N-Propionylalanine

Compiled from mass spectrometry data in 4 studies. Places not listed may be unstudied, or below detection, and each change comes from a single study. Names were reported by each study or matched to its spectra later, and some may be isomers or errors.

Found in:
feces (Homo sapiens)  2 studies
feces (Felis catus)  1 study
blood plasma (Homo sapiens)  1 study